Phosphatidylethanolamine and triglyceride species detected in human breast cancer cell lines (rows 1–191 of 382)

Cell pellets from a panel of 52 human breast cancer cell lines were profiled by targeted lipidomics. The lines were grown in RPMI 1640 with fetal bovine serum. Three mesenchymal-like lines (MDA-MB-231, Hs578T and HCC38) were also collected over 48 hours with or without 2-deoxy-D-glucose, a glucose analogue that blocks glycolysis. Lipids were extracted with methyl tert-butyl ether and measured by HILIC LC-MS/MS in multiple-reaction monitoring mode with polarity switching.

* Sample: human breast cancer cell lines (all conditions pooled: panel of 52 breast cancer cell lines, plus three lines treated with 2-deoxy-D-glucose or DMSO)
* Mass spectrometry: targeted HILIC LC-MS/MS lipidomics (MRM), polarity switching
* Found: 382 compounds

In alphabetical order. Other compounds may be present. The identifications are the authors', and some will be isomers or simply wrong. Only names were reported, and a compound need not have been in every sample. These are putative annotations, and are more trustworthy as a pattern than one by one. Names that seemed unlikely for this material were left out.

PE 14:0_16:0; PE 14:0_18:0; PE 14:0_18:1; PE 14:0_18:2; PE 14:0_20:4; PE 15:0_22:6; PE 16:0_16:0; PE 16:0_16:1; PE 16:0_18:1; PE 16:0_18:2; PE 16:0_18:3; PE 16:0_20:1; PE 16:0_20:2; PE 16:0_20:3; PE 16:0_20:4; PE 16:0_20:5; PE 16:0_22:4; PE 16:0_22:5; PE 16:0_22:6; PE 18:0_18:0; PE 18:0_18:1; PE 18:0_18:2; PE 18:0_18:3; PE 18:0_20:1; PE 18:0_20:2; PE 18:0_20:3.
PE 18:0_20:4; PE 18:0_20:5; PE 18:0_22:4; PE 18:0_22:5; PE 18:0_22:6; PE O-16:0/16:0; PE O-16:0/18:0; PE O-16:0/18:1; PE O-16:0/18:2; PE O-16:0/20:1; PE O-16:0/20:3; PE O-16:0/20:4; PE O-16:0/22:4; PE O-16:0/22:5; PE O-18:0/16:0; PE O-18:0/16:1; PE O-18:0/18:0; PE O-18:0/18:1; PE O-18:0/18:2; PE O-18:0/20:1; PE O-18:0/20:2; PE O-18:0/20:3; PE O-18:0/20:4; PE O-18:0/22:4; PE O-18:0/22:5; PE O-18:0/22:6.
PE P-16:0/16:0; PE P-16:0/16:1; PE P-16:0/18:0; PE P-16:0/18:1; PE P-16:0/18:2; PE P-16:0/18:3; PE P-16:0/20:1; PE P-16:0/20:2; PE P-16:0/20:3; PE P-16:0/20:4; PE P-16:0/20:5; PE P-16:0/22:4; PE P-16:0/22:5; PE P-16:0/22:6; PE P-16:1/18:1; TG 14:0_28:0; TG 14:0_28:1; TG 14:0_30:0; TG 14:0_30:1; TG 14:0_30:2; TG 14:0_32:1; TG 14:0_32:2; TG 14:0_32:3; TG 14:0_33:1; TG 14:0_33:2; TG 14:0_34:0.
TG 14:0_34:1; TG 14:0_34:2; TG 14:0_34:3; TG 14:0_34:4; TG 14:0_36:1; TG 14:0_36:2; TG 14:0_36:3; TG 14:0_36:4; TG 14:0_36:5; TG 14:0_38:2; TG 14:0_38:3; TG 14:0_38:4; TG 14:0_38:5; TG 14:0_38:6; TG 16:0_28:0; TG 16:0_28:1; TG 16:0_28:2; TG 16:0_30:1; TG 16:0_30:2; TG 16:0_30:3; TG 16:0_31:1; TG 16:0_32:1; TG 16:0_32:2; TG 16:0_32:3; TG 16:0_32:4; TG 16:0_33:1.
TG 16:0_33:2; TG 16:0_34:0; TG 16:0_34:1; TG 16:0_34:2; TG 16:0_34:3; TG 16:0_34:4; TG 16:0_35:2; TG 16:0_36:2; TG 16:0_36:3; TG 16:0_36:4; TG 16:0_36:5; TG 16:0_36:6; TG 16:0_38:3; TG 16:0_38:4; TG 16:0_38:5; TG 16:0_38:6; TG 16:1_28:0; TG 16:1_28:1; TG 16:1_30:0; TG 16:1_30:1; TG 16:1_30:2; TG 16:1_32:0; TG 16:1_32:1; TG 16:1_32:2; TG 16:1_32:3; TG 16:1_33:1.
TG 16:1_33:2; TG 16:1_34:0; TG 16:1_34:1; TG 16:1_34:2; TG 16:1_34:3; TG 16:1_34:4; TG 16:1_35:1; TG 16:1_35:2; TG 16:1_36:1; TG 16:1_36:2; TG 16:1_36:3; TG 16:1_36:4; TG 16:1_36:5; TG 16:1_38:2; TG 16:1_38:3; TG 16:1_38:4; TG 16:1_38:5; TG 16:1_38:6; TG 17:0_30:1; TG 17:0_32:1; TG 17:0_32:2; TG 17:0_34:1; TG 17:0_34:2; TG 17:0_34:3; TG 17:0_36:2; TG 17:0_36:3.
TG 17:0_36:4; TG 18:0_26:0; TG 18:0_28:0; TG 18:0_28:1; TG 18:0_30:1; TG 18:0_30:2; TG 18:0_32:1; TG 18:0_32:2; TG 18:0_32:3; TG 18:0_34:2; TG 18:0_34:3; TG 18:0_34:4; TG 18:0_36:3; TG 18:0_36:4; TG 18:0_36:5; TG 18:0_38:3; TG 18:0_38:4; TG 18:0_38:5; TG 18:0_38:6; TG 18:0_38:7; TG 18:0_40:6; TG 18:0_40:7; TG 18:1_24:0; TG 18:1_26:0; TG 18:1_26:1; TG 18:1_27:0.
TG 18:1_28:0; TG 18:1_28:1; TG 18:1_28:2; TG 18:1_29:0; TG 18:1_29:1; TG 18:1_30:0; TG 18:1_30:1; TG 18:1_30:2; TG 18:1_30:3.

The list holds diacyl, ether-linked (O-) and plasmalogen (P-) phosphatidylethanolamines, along with a large set of triglycerides. Each triglyceride is named by one fatty acyl chain plus the summed composition of the other two, so those two chains are not individually resolved. Many species carry polyunsaturated chains such as 20:4, 22:5 and 22:6.